**vip1-1 mutant versus wild type: metabolites in Chlamydomonas reinhardtii under high light**

Wild-type Chlamydomonas reinhardtii and the vip1-1 mutant, which cannot make the inositol pyrophosphates InsP7 and InsP8 because its hexakisphosphate kinase is inactive, were both exposed to high light. The study asks how loss of these signalling molecules alters metabolic acclimation to excess light. Freeze-dried cells were profiled by targeted LC-MS/MS for central carbon metabolites, cofactors and amino acids.

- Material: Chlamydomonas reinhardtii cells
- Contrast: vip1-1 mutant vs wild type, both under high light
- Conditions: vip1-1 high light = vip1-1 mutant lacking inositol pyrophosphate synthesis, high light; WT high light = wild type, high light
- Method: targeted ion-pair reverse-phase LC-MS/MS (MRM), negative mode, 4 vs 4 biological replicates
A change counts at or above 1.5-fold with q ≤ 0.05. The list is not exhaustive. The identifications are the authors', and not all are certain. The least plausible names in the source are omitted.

Of 44 compounds compared, 11 were higher and 6 lower in “vip1-1 high light” than in “WT high light”.

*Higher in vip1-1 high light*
Ribulose 1,5-bisphosphate: 26-fold, 4/4 agree, q=0.006; Fructose 1,6-bisphosphate: 5.1-fold, 4/4 agree, q=0.03; Dihydroxyacetone phosphate: 2.9-fold, 4/4 agree, q=0.004; UDP-glucose: 2.4-fold, 4/4 agree, q=0.01; Ribose 5-phosphate: 2.1-fold, 4/4 agree, q=0.007; Glyceraldehyde 3-phosphate: 1.8-fold, 4/4 agree, q=0.007; Hexose 1-phosphate: 1.8-fold, 4/4 agree, q=0.02; Glucose 6-phosphate: 1.7-fold, 4/4 agree, q=0.007; Erythrose 4-phosphate: 1.7-fold, 4/4 agree, q=0.009; cis-Aconitic acid: 1.7-fold, 4/4 agree, q=0.02; Pentulose 5-phosphate: 1.5-fold, 4/4 agree, q=0.006.

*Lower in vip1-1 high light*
NADH: 12-fold, 4/4 agree, q=0.02; Shikimic acid: 3.2-fold, 4/4 agree, q=0.02; Glucose: 2.2-fold, 4/4 agree, q=0.01; Aspartic acid: 2.2-fold, 4/4 agree, q=0.02; NAD+: 1.6-fold, 4/4 agree, q=0.01; Leucine or Isoleucine: 1.5-fold, 4/4 agree, q=0.01.

Ribulose 1,5-bisphosphate, the CO2 acceptor of Rubisco, is 26-fold higher in the mutant. Fructose 1,6-bisphosphate, dihydroxyacetone phosphate and other sugar phosphates are also raised. NADH is 12-fold lower, and shikimic acid, free glucose and aspartic acid are also lower; the comparison involves a single mutant strain.